## Change in intercropped white peony (Paeonia lactiflora) root metabolites over 60 days of autumn, positive-ion LC-MS

White peony (Paeonia lactiflora) roots are harvested as a traditional medicine rich in paeoniflorin, paeonol and gallotannins. Peony intercropped with tea in a Jiangxi field was sampled in September 2025 and again 60 days later. Root extracts were compared by untargeted reversed-phase LC-MS in positive ion mode.

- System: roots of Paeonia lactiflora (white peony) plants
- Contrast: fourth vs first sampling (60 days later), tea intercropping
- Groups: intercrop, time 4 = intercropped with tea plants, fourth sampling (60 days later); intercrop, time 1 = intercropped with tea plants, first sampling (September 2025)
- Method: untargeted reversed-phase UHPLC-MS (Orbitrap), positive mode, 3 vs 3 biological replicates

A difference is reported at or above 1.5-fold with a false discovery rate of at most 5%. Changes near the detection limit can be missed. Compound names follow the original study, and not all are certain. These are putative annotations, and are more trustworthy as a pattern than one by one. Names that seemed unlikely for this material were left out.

Of 46 compounds compared, 5 were higher and 17 lower in “intercrop, time 4” than in “intercrop, time 1”.

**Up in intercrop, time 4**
{"compound": "Sucrose", "fold": "4.1-fold"}
{"compound": "Ascorbic acid", "fold": "3.3-fold"}
{"compound": "1,2,6-Tri-O-galloyl-beta-D-glucose", "fold": "2.5-fold"}
{"compound": "Epicatechin", "fold": "1.9-fold"}
{"compound": "Isoleucine", "fold": "1.9-fold"}

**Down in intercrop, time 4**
{"metabolite": "Arginine", "fold": "52-fold"}
{"metabolite": "Proline", "fold": "13-fold"}
{"metabolite": "Glutamine", "fold": "7.7-fold"}
{"metabolite": "Pantothenic acid", "fold": "5.1-fold"}
{"metabolite": "Paeonol", "fold": "3.6-fold"}
{"metabolite": "Tyrosine", "fold": "3.6-fold"}
{"metabolite": "Methionine", "fold": "3.5-fold"}
{"metabolite": "PI 18:2", "fold": "3.3-fold"}
{"metabolite": "MG 18:1", "fold": "2.8-fold"}
{"metabolite": "Lactiflorin", "fold": "2.8-fold"}
{"metabolite": "Lysine", "fold": "2.8-fold"}
{"metabolite": "Nicotinamide", "fold": "2.5-fold"}
{"metabolite": "LPE 18:1", "fold": "2.4-fold"}
{"metabolite": "5'-Methylthioadenosine", "fold": "2.4-fold"}
{"metabolite": "Threonine", "fold": "2.1-fold"}
{"metabolite": "Histidine", "fold": "1.7-fold"}
{"metabolite": "LPC 18:1", "fold": "1.6-fold"}

Arginine falls most steeply, with proline, glutamine and most other free amino acids also lower, alongside pantothenic acid and paeonol. Sucrose, ascorbic acid, trigalloylglucose and epicatechin rise. Monocropped roots show a broadly similar amino acid decline over the same weeks.